# Metabolites measured by targeted LC-MS/MS in human serum from women with breast lesions and healthy women

Fasting serum from women with invasive ductal carcinoma, women with benign breast lesions and healthy women was extracted with cold methanol. A predefined set of metabolites was then measured by liquid chromatography with hydrophilic-interaction and reverse-phase columns, coupled to a triple-quadrupole mass spectrometer in multiple reaction monitoring mode. Because the method looks only for chosen targets, the list reflects the panel design as well as serum composition. The names are those reported across all groups together.

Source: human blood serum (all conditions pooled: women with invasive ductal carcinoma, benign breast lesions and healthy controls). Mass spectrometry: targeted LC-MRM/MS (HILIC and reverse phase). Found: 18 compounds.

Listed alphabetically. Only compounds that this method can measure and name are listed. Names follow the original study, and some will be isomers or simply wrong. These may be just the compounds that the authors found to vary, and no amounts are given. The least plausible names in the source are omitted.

• 2-Aminoadipic acid
• 2-Oxoglutaric acid
• Adipic acid
• Allantoin
• Aminobutyric acid
• Ascorbic acid
• cAMP
• Citrulline
• Creatine
• Glutathione
• Histidine
• Leucine
• Phenylalanine
• Pyruvic acid
• Tryptophan
• Tyrosine
• UDP
• Uric acid

Most entries are amino acids and their derivatives, such as citrulline, 2-aminoadipic acid and aminobutyric acid, together with creatine and central-carbon intermediates like pyruvic and 2-oxoglutaric acid. Allantoin and uric acid are products of purine breakdown, and allantoin in human serum is often read as a product of non-enzymatic urate oxidation. Glutathione and ascorbic acid are labile antioxidants whose measured levels depend strongly on how the sample was handled.